## TG 16:0_18:2_22:5

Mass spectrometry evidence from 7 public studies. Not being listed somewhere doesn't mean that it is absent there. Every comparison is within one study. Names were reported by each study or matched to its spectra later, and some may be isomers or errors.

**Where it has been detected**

* blood plasma (Homo sapiens) [2 studies]
* peripheral blood mononuclear cells (Homo sapiens) [1 study]
* blood serum (Homo sapiens) [1 study]
* heart (Mus musculus) [1 study]
* milk (Mus musculus) [1 study]
* kidney (Mus musculus) [1 study]